Title: Polar metabolites detected in shoots of unstressed Lotus japonicus MG-20

MG-20 (Miyakojima) is the second widely used accession of the model legume Lotus japonicus. It differs from Gifu in its origin and in several traits. Whole shoots of control plants grown in soil without added salt for about a month were extracted with methanol/chloroform, and the polar phase was derivatized and profiled by GC-TOF mass spectrometry.

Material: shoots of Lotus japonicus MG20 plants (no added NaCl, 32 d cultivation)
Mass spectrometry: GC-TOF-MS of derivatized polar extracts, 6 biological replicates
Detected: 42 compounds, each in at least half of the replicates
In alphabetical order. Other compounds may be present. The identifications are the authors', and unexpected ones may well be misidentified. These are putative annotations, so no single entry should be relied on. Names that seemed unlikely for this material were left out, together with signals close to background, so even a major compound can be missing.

2-Isopropylmalic acid
3-Hydroxy-3-methylglutaric acid
4-Hydroxybenzoic acid
4-Hydroxycinnamic acid
4-O-Methyl-myo-inositol
Alanine
Asparagine
Azelaic acid
beta-Alanine
Caffeic acid  seen in 5 of 6
Citramalic acid
Dehydroascorbic acid
Erythronic acid
Erythronolactone
Ferulic acid
Fructose
Fumaric acid
Galactaric acid
Galactinol
Galactonic acid
Glucaric acid
Gluconolactone
Glucose
Glutamic acid
Glyceric acid
Glycerophosphoglycerol
Gulonic acid
Malonic acid
Methyl glucoside
myo-Inositol
Oxalic acid
Palmitic acid
Pinitol
Proline  seen in 5 of 6
Putrescine
Raffinose
Serine
Spermidine  seen in 4 of 6
Threonic acid
Threonine
Trehalose
Uric acid

Detected compounds include the polyamines putrescine and spermidine, proline, and the legume cyclitols pinitol and 4-O-methyl-myo-inositol. Sugars such as glucose, fructose, trehalose and raffinose are also present.